## Glucosinolates in Arabidopsis thaliana arr1 arr10 arr12 triple mutant versus wild-type seedlings without salt

ARR1, ARR10 and ARR12 are type-B response regulators, transcription factors that switch on cytokinin-responsive genes. Losing all three nearly abolishes cytokinin signalling. Mutant and Col-0 seedlings were grown for 10 days on sucrose MS agar, then held for 24 h on half-strength MS agar without sucrose or salt before whole seedlings were harvested. Glucosinolates are sulfur-containing defence metabolites, mainly methionine-derived aliphatic forms in Arabidopsis.

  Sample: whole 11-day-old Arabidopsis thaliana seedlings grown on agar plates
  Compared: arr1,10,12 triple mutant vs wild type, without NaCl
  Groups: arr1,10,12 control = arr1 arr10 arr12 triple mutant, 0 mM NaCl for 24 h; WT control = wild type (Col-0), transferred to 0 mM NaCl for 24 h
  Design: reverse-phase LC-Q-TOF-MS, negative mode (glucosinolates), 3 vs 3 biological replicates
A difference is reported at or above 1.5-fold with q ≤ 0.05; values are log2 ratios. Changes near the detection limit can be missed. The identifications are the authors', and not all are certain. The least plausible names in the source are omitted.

Of 12 compounds tested, 1 was higher and 1 lower in “arr1,10,12 control” than in “WT control”.

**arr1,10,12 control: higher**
  Glucohesperin  +0.9, 3/3 agree

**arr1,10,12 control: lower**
  Glucoiberin  -1.8, 3/3 agree

Glucoiberin, with a three-carbon methylsulfinyl side chain, is lower in the mutant. Glucohesperin, with an eight-carbon side chain, is higher. The ahp2 ahp3 ahp5 cytokinin-signalling mutant shows the same pattern.